# Negative-mode metabolites in feces of sedentary female mice

Fresh stool was collected from female laboratory mice kept without an exercise regimen. These mice served as controls in a study of how exercise reshapes the gut microbiota and its resistance to colonization by methicillin-resistant Staphylococcus aureus. Fecal extracts were profiled by untargeted reverse-phase LC-MS/MS in negative ionization mode, so the list reflects host, microbial and dietary compounds together.

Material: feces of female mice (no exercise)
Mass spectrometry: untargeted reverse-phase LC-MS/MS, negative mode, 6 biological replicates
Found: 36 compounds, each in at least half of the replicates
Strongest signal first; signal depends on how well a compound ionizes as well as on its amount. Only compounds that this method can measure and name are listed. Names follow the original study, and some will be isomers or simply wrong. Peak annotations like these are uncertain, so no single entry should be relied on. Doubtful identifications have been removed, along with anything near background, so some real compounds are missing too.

| Rank | Compound |
| --- | --- |
| 1 | Deoxycholic acid |
| 2 | LPE 15:0 |
| 3 | 7-Ketodeoxycholic acid |
| 4 | LPE 18:0 |
| 5 | Hippuric acid |
| 6 | LPE 18:1 |
| 7 | Sebacic acid |
| 8 | Deoxyguanosine |
| 9 | LPI 18:0 |
| 10 | myo-Inositol |
| 11 | Glucuronic acid |
| 12 | Xanthine |
| 13 | Gluconic acid |
| 14 | Suberic acid |
| 15 | 4-Ethylphenyl sulfate |
| 16 | Tetradecanedioic acid |
| 17 | Uridine |
| 18 | 4-Pyridoxic acid |
| 19 | Indolelactic acid |
| 20 | Citric acid |
| 21 | Adenine |
| 22 | Glutamine |
| 23 | Allantoin |
| 24 | LPE 20:4 |
| 25 | Xanthurenic acid |
| 26 | PC 18:2_18:2 |
| 27 | Citrulline |
| 28 | Guanosine |
| 29 | Arginine |
| 30 | Xanthosine |
| 31 | Ser-Trp |
| 32 | Ala-Lys |
| 33 | Caffeic acid |
| 34 | Trp-Thr |
| 35 | gamma-Glu-Pro |
| 36 | Hydroxyphenyllactic acid |

Deoxycholic acid, a secondary bile acid formed by gut bacteria from host cholic acid, leads the list, and its oxidized relative 7-ketodeoxycholic acid also ranks high. Hippuric acid and 4-ethylphenyl sulfate are host conjugates of microbial products, and indolelactic acid is a bacterial tryptophan metabolite. Caffeic acid most likely comes from plant material in the chow.